Gly-Ile

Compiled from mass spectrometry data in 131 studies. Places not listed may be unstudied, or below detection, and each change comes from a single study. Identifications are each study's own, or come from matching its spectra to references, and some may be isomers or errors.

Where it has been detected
- feces (Mus musculus) [21 studies]
- feces (Homo sapiens) [16 studies]
- liver (Mus musculus) [5 studies]
- cecal contents (Mus musculus) [5 studies]
- colon contents (Mus musculus) [4 studies]
- saliva (Homo sapiens) [3 studies]
- feces (Rattus norvegicus) [3 studies]
- leaf (Arabidopsis thaliana) [2 studies]
- rumen fluid (Bos taurus) [2 studies]
- placenta (Mus musculus) [2 studies]
- heart (Mus musculus) [2 studies]
- intestinal contents (Mus musculus) [2 studies]
- cecal contents (Rattus norvegicus) [2 studies]
- cultured cells (Saccharomyces cerevisiae) [2 studies]
- intestinal contents (Acrossocheilus fasciatus) [1 study]
- salivary gland (Aedes aegypti) [1 study]
- feces (Andrias davidianus) [1 study]
- leaf (Arabidopsis thaliana with Botrytis cinerea) [1 study]
- leaf (Arabidopsis thaliana with Pseudomonas syringae) [1 study]
- fruiting body (Auricularia heimuer) [1 study]
- cultured cells (Bacillus siamensis) [1 study]
- rumen fluid (Bos grunniens) [1 study]
- blood serum (Bos taurus) [1 study]
- leaf (Camellia sinensis) [1 study]
- inflorescence (Cannabis sativa) [1 study]
- seed (Chenopodium album) [1 study]
- seed (Chenopodium formosanum) [1 study]
- seed (Chenopodium quinoa) [1 study]
- cultured cells (Chlorella sp.) [1 study]
- hepatopancreas (Eriocheir sinensis) [1 study]
- feces (Felis catus) [1 study]
- cecal contents (Gallus gallus) [1 study]
- jejunal contents (Gallus gallus) [1 study]
- mycelium (Glomerella cingulata) [1 study]
- leaf (Glycine max) [1 study]
- root (Glycine max) [1 study]
- seed (Glycine max) [1 study]
- stem (Glycine max) [1 study]
- HEK293 cells (Homo sapiens) [1 study]
- THLE-2 cells (Homo sapiens) [1 study]
- blood plasma (Homo sapiens) [1 study]
- breast milk (Homo sapiens) [1 study]
- skin (Homo sapiens) [1 study]
- patient-derived xenograft tumor (Homo sapiens with Mus musculus) [1 study]
- meconium (Homo sapiens) [1 study]
- leukocytes (Homo sapiens) [1 study]
- MCF-7 cells (Homo sapiens) [1 study]
- Panc 10.05 cells (Homo sapiens) [1 study]
- cultured cells (Klebsiella pneumoniae) [1 study]
- hemolymph (Macrobrachium rosenbergii) [1 study]
- root (Medicago sativa) [1 study]
- seed (Medicago truncatula) [1 study]
- intestinal contents (Micropterus salmoides) [1 study]
- chondrocytes (Mus musculus) [1 study]
- brain (Mus musculus) [1 study]
- blood serum (Mus musculus) [1 study]
- feces (Mus musculus with Rhizopus microsporus) [1 study]
- hepatocellular carcinoma (Mus musculus) [1 study]
- medial prefrontal cortex (Mus musculus) [1 study]
- feces (Mus musculus with Saccharomyces boulardii) [1 study]
- gastrocnemius muscle (Mus musculus) [1 study]
- subcutaneous adipose tissue (Mus musculus) [1 study]
- colonic contents (Mus musculus) [1 study]
- gut contents (Mus musculus) [1 study]
- embryonic fibroblasts (Mus musculus) [1 study]
- leaf (Nicotiana benthamiana) [1 study]
- longissimus dorsi muscle (Oryctolagus cuniculus) [1 study]
- feces (Ovis aries) [1 study]
- rumen contents (Ovis aries) [1 study]
- mycelium (Penicillium italicum) [1 study]
- feces (Rhinolophus ferrumequinum) [1 study]
- shoot (Secale cereale) [1 study]
- intestinal contents (Siniperca chuatsi) [1 study]
- cultured cells (Streptomyces coelicolor) [1 study]
- biceps femoris muscle (Sus scrofa) [1 study]
- cervix (Sus scrofa) [1 study]
- colon contents (Sus scrofa) [1 study]
- heart (Sus scrofa) [1 study]
- feces (Trachemys scripta elegans) [1 study]
- cultured cells (Trichosporon asahii) [1 study]
- fermented vegetable (microbial community with Brassica napus with Allium chrysanthum) [1 study]

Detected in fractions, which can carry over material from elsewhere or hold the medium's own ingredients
- cultured cells, culture medium (Akkermansia muciniphila) [1 study]
- cultured cells, culture medium (Enterococcus faecalis) [1 study]
- cultured cells, culture medium (Enterococcus faecium) [1 study]
- Caco-2 cells, culture medium (Homo sapiens) [1 study]
- cultured cells, culture medium (Lacticaseibacillus rhamnosus) [1 study]
- cultured cells, culture medium (Myxococcus xanthus) [1 study]
- cultured cells, culture medium (Saccharomyces cerevisiae) [1 study]
- cultured cells, culture medium (Saccharomyces cerevisiae with Weissella confusa) [1 study]
- cultured cells, culture medium (Weissella confusa) [1 study]
- cultured cells, culture medium (microbial community) [1 study]

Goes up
- LPS+OVA airway inflammation vs PBS control, females — caecal contents of juvenile BALB/c mice — 2-fold (n=5)
- tetracycline plus oxytetracycline (10 mg/L each) vs no antibiotic — culture supernatants of synthetic bacterial consortia (one to three strains isolated from antibiotic-acclimated activated sludge) grown 4 h in minimal medium — 1.6-fold (n=104)
- Pkm2 knockout (4-hydroxytamoxifen-induced Cre-ER) vs wild type — immortalized mouse embryonic fibroblasts (Pkm2 floxed, Cre-ER) — 3.3-fold (n=4)
- embryonic day 19.5 vs 15.5 — liver of mouse embryos in late gestation — 7-fold (n=6)
- high sugar diet (7 days) vs control diet, both refed with glucose — bodies (thorax and abdomen) of adult male Drosophila melanogaster (w1118CS) — 2.7-fold (n=5)

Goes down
- Envigo (hyperparasitemia-susceptible) vs Jackson (resistant) vendor mice — cecal content of 7-week-old female C57BL/6 mice — 1.8-fold (n=6)
- infants vs their mothers, 3 months postpartum — stool of human infants vs stool of postpartum mothers — 2-fold (n=41)
- cefoperazone in drinking water vs clean water — feces of mice — 3.6-fold (n=5)
- methylation-defective PKM2 (3RK) vs wild-type PKM2, both re-expressed in PKM2 knockout cells — human MCF-7 breast cancer cells — 1.6-fold (n=4)
- acute wound edge day 1 vs unwounded skin — skin biopsies from the lower leg of older human adults — 2.9-fold (n=13)
- acute wound edge day 7 vs unwounded skin — skin biopsies from the lower leg of older human adults — 2.5-fold (n=13)
- chronic venous ulcer edge vs unwounded skin — skin biopsies from the lower leg of older human adults — 2.6-fold (n=9)